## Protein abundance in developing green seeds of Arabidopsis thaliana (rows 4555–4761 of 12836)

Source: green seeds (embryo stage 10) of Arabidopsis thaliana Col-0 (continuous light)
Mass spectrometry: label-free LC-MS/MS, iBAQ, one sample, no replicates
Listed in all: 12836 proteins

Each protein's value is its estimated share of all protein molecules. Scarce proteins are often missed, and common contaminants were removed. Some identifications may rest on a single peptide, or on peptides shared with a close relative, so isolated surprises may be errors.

BOLA1 (Protein BOLA1, chloroplastic) [Q682I1] [14 ppm]
FKBP20-2 (Peptidyl-prolyl cis-trans isomerase FKBP20-2, chloroplastic) [Q0WRJ7] [14 ppm]
At1g05840 (Eukaryotic aspartyl protease family protein) [AT1G05840] [14 ppm]
At1g28350 (Tyrosine--tRNA ligase 2, cytoplasmic) [F4HWL4] [14 ppm]
At5g18920 (CHCH domain-containing protein) [AT5G18920] [14 ppm]
CITRX (Thioredoxin-like protein CITRX, chloroplastic) [Q9M7X9] [14 ppm]
NPC1 (Non-specific phospholipase C1) [Q8L7Y9] [14 ppm]
At5g27410 (Branched-chain-amino-acid aminotransferase-like protein 2) [Q9ASR4] [14 ppm]
At5g46850 (Phosphatidylinositol-glycan biosynthesis class X-like protein) [AT5G46850] [14 ppm]
At5g64380 (fructose-bisphosphatase) [AT5G64380] [14 ppm]
AT4G02720 [14 ppm]
SNAP33 (SNAP25 homologous protein SNAP33) [Q9S7P9] [14 ppm]
AT5G63040 [14 ppm]
AT5G56020 [14 ppm]
ISA2 (Isoamylase 2, chloroplastic) [Q8L735] [14 ppm]
CYP97C1 (Carotene epsilon-monooxygenase, chloroplastic) [Q6TBX7] [14 ppm]
BT1 (Adenine nucleotide transporter BT1, chloroplastic/mitochondrial) [Q9SUV1] [14 ppm]
A39 (Aspartic proteinase 39) [Q9S9K4] [14 ppm]
QSOX2 (Sulfhydryl oxidase 2) [Q9ZU40] [14 ppm]
SCPL11 (Serine carboxypeptidase-like 11) [Q2V465] [14 ppm]
MBP1 (Myrosinase-binding protein 1) [Q9SAV0] [14 ppm]
AHASS2 (Acetolactate synthase small subunit 2, chloroplastic) [Q9FFF4] [14 ppm]
RPN8B (26S proteasome non-ATPase regulatory subunit 7 homolog B) [Q9C774] [14 ppm]
DRT111 (DNA-damage-repair/toleration protein 111) [P42698] [14 ppm]
DVR (Divinyl chlorophyllide a 8-vinyl-reductase, chloroplastic) [Q1H537] [14 ppm]
PGLP2 (Phosphoglycolate phosphatase 2) [Q8GWU0] [14 ppm]
LCR57 (Putative defensin-like protein 179) [P82771] [14 ppm]
DOT2 (SART-1 family protein DOT2) [Q9LFE0] [14 ppm]
VPS52 (Vacuolar protein sorting-associated protein 52 A) [Q94KD3] [14 ppm]
CBC2 (Serine/threonine-protein kinase 52) [Q9FGB1] [14 ppm]
FPG1 (Formamidopyrimidine-DNA glycosylase) [O80358] [14 ppm]
ATJ15 (Chaperone protein dnaJ 15) [Q9ZSY2] [14 ppm]
At1g16870 (Small ribosomal subunit protein mS29) [AT1G16870] [14 ppm]
At2g47850 (Zinc finger CCCH domain-containing protein 32) [Q84W91] [14 ppm]
SEC3A (Exocyst complex component SEC3A) [Q9SX85] [14 ppm]
MS3 (5-methyltetrahydropteroyltriglutamate--homocysteine methyltransferase 3, chloroplastic) [Q0WNZ5] [14 ppm]
TNO1 (Trans-Golgi network-localized SYP41-interacting protein 1) [F4I9A2] [14 ppm]
At4g18440 (Adenylosuccinate lyase) [AT4G18440] [14 ppm]
SAG13 (Senescence-associated protein 13) [Q9ZW18] [14 ppm]
AP17 (AP-2 complex subunit sigma) [Q84WL9] [14 ppm]
SRF6 (Protein STRUBBELIG-RECEPTOR FAMILY 6) [Q9C8M9] [14 ppm]
CYP40 (Peptidyl-prolyl cis-trans isomerase CYP40) [Q9C566] [14 ppm]
PRS3 (Ribose-phosphate pyrophosphokinase 3, chloroplastic) [Q93Z66] [14 ppm]
ARGAH1 (Arginase 1, mitochondrial) [P46637] [14 ppm]
GIF2 (GRF1-interacting factor 2) [Q9MAL9] [14 ppm]
KEA3 (K(+) efflux antiporter 3, chloroplastic) [Q9M0Z3] [14 ppm]
LSH6 (Protein LIGHT-DEPENDENT SHORT HYPOCOTYLS 6) [Q9LMK2] [14 ppm]
At5g17060 (ADP-ribosylation factor) [AT5G17060] [14 ppm]
UXS4 (UDP-glucuronic acid decarboxylase 4) [Q8S8T4] [14 ppm]
At1g21660 (AT1G21660 protein) [AT1G21660] [14 ppm]
B'GAMMA (Serine/threonine protein phosphatase 2A 59 kDa regulatory subunit B' gamma isoform) [Q8RW96] [14 ppm]
At4g01870 (TolB protein-like protein) [AT4G01870] [14 ppm]
At1g53710 (Calcineurin-like metallo-phosphoesterase superfamily protein) [AT1G53710] [14 ppm]
At3g55600 (At3g55600) [AT3G55600] [14 ppm]
POLA2 [AT1G67630] [14 ppm]
UBC28 (Ubiquitin-conjugating enzyme E2 28) [Q94F47] [14 ppm]
At5g06770 (Zinc finger CCCH domain-containing protein 52) [Q9FG30] [14 ppm]
CLPB1 (Chaperone protein ClpB1) [P42730] [14 ppm]
At3g54290 (At3g54290) [AT3G54290] [14 ppm]
KIWI (RNA polymerase II transcriptional coactivator KIWI) [O65154] [14 ppm]
At3g51140 (DnaJ (DUF3353)) [AT3G51140] [14 ppm]
EPSIN2 (Clathrin interactor EPSIN 2) [Q67YI9] [14 ppm]
At5g17840 ((thale cress) hypothetical protein) [AT5G17840] [14 ppm]
ELC (Protein ELC) [Q9LHG8] [14 ppm]
GLO4 (Peroxisomal (S)-2-hydroxyacid oxidase GLO4) [Q9LJH5] [14 ppm]
FRS8 (Protein FAR1-RELATED SEQUENCE 8) [Q9S793] [14 ppm]
HAL3A (Phosphopantothenoylcysteine decarboxylase) [Q9SWE5] [14 ppm]
SPS4 (Sucrose-phosphate synthase 4) [F4JLK2] [14 ppm]
At2g04034 (Defensin-like protein 294) [Q2V4A4] [14 ppm]
At4g31860 (Probable protein phosphatase 2C 60) [Q9SZ53] [14 ppm]
At1g06010 (Basic leucine zipper/W2 domain protein) [AT1G06010] [14 ppm]
At5g42660 (TOD1/MUCI70 glycosyltransferase-like domain-containing protein) [AT5G42660] [14 ppm]
At2g04410 (RPM1-interacting protein 4 (RIN4) family protein) [AT2G04410] [14 ppm]
At1g25530 (Lysine histidine transporter-like 6) [Q9C6M2] [14 ppm]
GID8 (Protein GID8 homolog) [Q84WK5] [14 ppm]
ECT4 (YTH domain-containing protein ECT4) [A0A1P8AS03] [14 ppm]
RIBA2 (Monofunctional riboflavin biosynthesis protein RIBA 2, chloroplastic) [Q6NLQ7] [14 ppm]
CML20 (Probable calcium-binding protein CML20) [O82659] [14 ppm]
SPS3 (Probable sucrose-phosphate synthase 3) [Q8RY24] [14 ppm]
NMT2 (Phosphoethanolamine N-methyltransferase 2) [Q944H0] [14 ppm]
EXA1 (Protein ESSENTIAL FOR POTEXVIRUS ACCUMULATION 1) [Q9FMM3] [14 ppm]
PCMP-E54 (Pentatricopeptide repeat-containing protein At1g26900, mitochondrial) [Q9ZVG8] [14 ppm]
UGT73B4 (UDP-glycosyltransferase 73B4) [Q7Y232] [14 ppm]
GC5 (Golgin candidate 5) [Q0WVL7] [14 ppm]
CIPK26 (CBL-interacting serine/threonine-protein kinase 26) [Q84VQ3] [14 ppm]
At3g17930 (DAC) [AT3G17930] [14 ppm]
PKL (CHD3-type chromatin-remodeling factor PICKLE) [Q9S775] [14 ppm]
At4g04180 (P-loop containing nucleoside triphosphate hydrolases superfamily protein) [AT4G04180] [14 ppm]
RABA2D (Ras-related protein RABA2d) [Q9FIF9] [14 ppm]
MNS1 (Mannosyl-oligosaccharide 1,2-alpha-mannosidase MNS1) [Q9C512] [14 ppm]
At2g37990 (Ribosome biogenesis regulatory protein homolog) [Q9SH88] [14 ppm]
At3g15610 (Serine-threonine kinase receptor-associated protein) [AT3G15610] [14 ppm]
COG2 (Conserved oligomeric Golgi complex subunit 2) [F4JRR1] [14 ppm]
TET7 (Tetraspanin-7) [Q9SUD4] [14 ppm]
At3g04300 (At3g04300) [AT3G04300] [14 ppm]
At4g39840 (Cell wall integrity/stress response component-like protein) [AT4G39840] [14 ppm]
At5g15870 (glucan endo-1,3-beta-D-glucosidase) [AT5G15870] [14 ppm]
At2g40570 (At2g40570) [AT2G40570] [14 ppm]
AMSH3 (AMSH-like ubiquitin thioesterase 3) [Q5PNU3] [14 ppm]
At2g22400 (Uncharacterized protein At2g22400) [AT2G22400] [14 ppm]
At4g22285 (Ubiquitin C-terminal hydrolases superfamily protein) [AT4G22285] [13 ppm]
At2g37050 (Putative receptor-like protein kinase) [AT2G37050] [13 ppm]
At4g29700 (Uncharacterized protein) [AT4G29700] [13 ppm]
DABB1 (Stress-response A/B barrel domain-containing protein DABB1) [Q9SYD8] [13 ppm]
MPC3 (Mitochondrial pyruvate carrier 3) [Q8LD38] [13 ppm]
TON1A (Protein TONNEAU 1a) [Q9FQ25] [13 ppm]
LCV2 (Protein LIKE COV 2) [Q9C8C1] [13 ppm]
At1g26460 (Pentatricopeptide repeat-containing protein At1g26460, mitochondrial) [Q9FZD1] [13 ppm]
At3g53560 (Uncharacterized protein) [AT3G53560] [13 ppm]
NF-YC11 [AT3G12480] [13 ppm]
GSTZ1 (Glutathione S-transferase Z1) [Q9ZVQ3] [13 ppm]
PDF1B (Peptide deformylase 1B, chloroplastic/mitochondrial) [Q9FUZ2] [13 ppm]
FLAP1 (FLUCTUATING-LIGHT-ACCLIMATION protein 1, chloroplastic) [Q8RWI0] [13 ppm]
MIA40 (Mitochondrial intermembrane space import and assembly protein 40 homolog) [Q8GYJ4] [13 ppm]
CYP94D2 [AT3G56630] [13 ppm]
APK1 (Adenylyl-sulfate kinase 1, chloroplastic) [Q43295] [13 ppm]
At2g39630 (Nucleotide-diphospho-sugar transferases superfamily protein) [AT2G39630] [13 ppm]
FTSH9 (ATP-dependent zinc metalloprotease FTSH 9, chloroplastic) [Q9FIM2] [13 ppm]
CYP71B2 (Cytochrome P450 71B2) [O65788] [13 ppm]
FUT3 (Fucosyltransferase 3) [Q9CA71] [13 ppm]
CYCT1-5 (Cyclin-T1-5) [Q9FKE6] [13 ppm]
CYP59 (Peptidyl-prolyl cis-trans isomerase CYP59) [Q6Q151] [13 ppm]
STY8 (Serine/threonine-protein kinase STY8) [O22558] [13 ppm]
At4g15790 (Uncharacterized protein) [AT4G15790] [13 ppm]
XYN4 (Endo-1,4-beta-xylanase 4) [Q680B7] [13 ppm]
At3g52570 (AT3g52570/F22O6_50) [AT3G52570] [13 ppm]
At1g44960 (SNARE associated Golgi protein family) [AT1G44960] [13 ppm]
PAT13 (Probable protein S-acyltransferase 13) [Q94C49] [13 ppm]
At1g50450 (Saccharopine dehydrogenase NADP binding domain-containing protein) [AT1G50450] [13 ppm]
CM1 (Chorismate mutase 1, chloroplastic) [P42738] [13 ppm]
NOP2B (26S rRNA (cytosine-C(5))-methyltransferase NOP2B) [Q8VYM6] [13 ppm]
At2g18330 (AAA-type ATPase family protein) [AT2G18330] [13 ppm]
At2g47380 (Probable cytochrome c oxidase subunit 5C-1) [O22912] [13 ppm]
UBC35 (Ubiquitin-conjugating enzyme E2 35) [Q94A97] [13 ppm]
ADT2 (Arogenate dehydratase/prephenate dehydratase 2, chloroplastic) [Q9SSE7] [13 ppm]
At3g05180 (GDSL esterase/lipase At3g05180) [Q9MAA1] [13 ppm]
CYP734A1 (Cytochrome P450 734A1) [O48786] [13 ppm]
At3g51510 ((thale cress) hypothetical protein) [AT3G51510] [13 ppm]
SBT2.4 (Subtilisin-like protease SBT2.4) [F4HYR6] [13 ppm]
RPL10AC (Large ribosomal subunit protein uL1x) [P59231] [13 ppm]
SUB1 [AT4G08810] [13 ppm]
MOB1A (MOB kinase activator-like 1A) [Q9FHI1] [13 ppm]
PCMP-E80 (Pentatricopeptide repeat-containing protein At3g28660) [Q9LJI9] [13 ppm]
GBF1 (G-box-binding factor 1) [P42774] [13 ppm]
At5g16160 (At5g16160) [AT5G16160] [13 ppm]
GT15 (Probable xyloglucan galactosyltransferase GT15) [Q5XF04] [13 ppm]
AT5G47860 [13 ppm]
At5g12260 (Uncharacterized protein) [AT5G12260] [13 ppm]
HMT-1 (Homocysteine S-methyltransferase 1) [Q9SDL7] [13 ppm]
ASE1 (Amidophosphoribosyltransferase 1, chloroplastic) [Q9SI61] [13 ppm]
At3g53180 (Nodulin / glutamate-ammonia ligase-like protein) [AT3G53180] [13 ppm]
CRTISO (Prolycopene isomerase, chloroplastic) [Q9M9Y8] [13 ppm]
ATO (Splicing factor SF3a60 homolog) [Q9FG01] [13 ppm]
STN7 (Serine/threonine-protein kinase STN7, chloroplastic) [Q9S713] [13 ppm]
SCPL46 (Serine carboxypeptidase-like 46) [Q8VY01] [13 ppm]
SVR3 (Putative elongation factor TypA-like SVR3, chloroplastic) [F4K410] [13 ppm]
At1g09390 (GDSL esterase/lipase At1g09390) [O80522] [13 ppm]
RH7 (DEAD-box ATP-dependent RNA helicase 7) [Q39189] [13 ppm]
GNL1 (ARF guanine-nucleotide exchange factor GNL1) [Q9FLY5] [13 ppm]
RABD2A (Ras-related protein RABD2a) [P28188] [13 ppm]
At1g07210 (Small ribosomal subunit protein bS18c) [AT1G07210] [13 ppm]
At5g16120 (Serine aminopeptidase S33 domain-containing protein) [AT5G16120] [13 ppm]
At1g79390 ((thale cress) hypothetical protein) [AT1G79390] [13 ppm]
At1g28590 (GDSL esterase/lipase At1g28590) [Q8RXT9] [13 ppm]
PMP [AT3G24160] [13 ppm]
RABA5B (Ras-related protein RABA5b) [Q9SRS5] [13 ppm]
At3g19120 (AT3g19120/MVI11_3) [AT3G19120] [13 ppm]
SWEET7 (Bidirectional sugar transporter SWEET7) [Q8LBF7] [13 ppm]
LON2 (Lon protease homolog 2, peroxisomal) [O64948] [13 ppm]
At2g44870 (Expressed protein) [AT2G44870] [13 ppm]
At3g15180 (ARM repeat superfamily protein) [AT3G15180] [13 ppm]
At5g03370 (acylphosphatase) [AT5G03370] [13 ppm]
ROPGEF11 (Rop guanine nucleotide exchange factor 11) [Q9M811] [13 ppm]
At3g60440 (Phosphoglycerate mutase family protein) [AT3G60440] [13 ppm]
RH24 (DEAD-box ATP-dependent RNA helicase 24) [O22907] [13 ppm]
AT5G64670 [13 ppm]
PURU1 (Formyltetrahydrofolate deformylase 1, mitochondrial) [Q93YQ3] [13 ppm]
At3g46920 (Kinase superfamily with octicosapeptide/Phox/Bem1p domain-containing protein) [AT3G46920] [13 ppm]
COX11 (Cytochrome c oxidase assembly protein COX11, mitochondrial) [Q8GWR0] [13 ppm]
At1g28030 (2-oxoglutarate (2OG) and Fe(II)-dependent oxygenase superfamily protein) [AT1G28030] [13 ppm]
NFYA9 (Nuclear transcription factor Y subunit A-9) [Q945M9] [13 ppm]
At5g11910 (Alpha/beta-Hydrolases superfamily protein) [AT5G11910] [13 ppm]
At1g10850 (Receptor-kinase isolog) [AT1G10850] [13 ppm]
CLPD (Chaperone protein ClpD, chloroplastic) [P42762] [13 ppm]
JMJ14 (Lysine-specific demethylase JMJ14) [Q8GUI6] [13 ppm]
FOLB2 (Dihydroneopterin aldolase 2) [Q9FM54] [13 ppm]
NFD3 (Small ribosomal subunit protein uS11m) [Q8VZT8] [13 ppm]
At1g32460 (F5D14.24 protein) [AT1G32460] [13 ppm]
At1g20540 (Transducin/WD40 repeat-like superfamily protein) [AT1G20540] [13 ppm]
AT3G07750 [13 ppm]
ATJ2 (Chaperone protein dnaJ 2) [P42825] [13 ppm]
S-ACP-DES6 (Stearoyl-[acyl-carrier-protein] 9-desaturase 6, chloroplastic) [Q84VY3] [13 ppm]
At3g03340 (Uncharacterized protein At3g03340) [AT3G03340] [13 ppm]
At4g16695 (Transmembrane protein) [AT4G16695] [13 ppm]
AT4G22720 [13 ppm]
PUX3 (Plant UBX domain-containing protein 3) [Q9SUG6] [13 ppm]
At3g22980 (Elongation factor-like 1) [AT3G22980] [13 ppm]
TIC20-II (Protein TIC 20-II, chloroplastic) [O82251] [13 ppm]
At2g39805 (Protein YIP) [AT2G39805] [13 ppm]
VIP6 (Protein CTR9 homolog) [B5X0I6] [13 ppm]
SQE1 (Squalene epoxidase 1) [Q9SM02] [13 ppm]
At3g15940 (Glycosyl transferase family 1 domain-containing protein) [AT3G15940] [13 ppm]
PHF1 (SEC12-like protein 1) [Q8GYE0] [13 ppm]
At2g15270 (PRKR-interacting protein 1) [AT2G15270] [13 ppm]
At3g07660 (Flocculation protein (DUF1296)) [AT3G07660] [13 ppm]
BGLU11 (Beta-glucosidase 11) [B3H5Q1] [13 ppm]
PAT14 (Probable protein S-acyltransferase 14) [Q8VYP5] [13 ppm]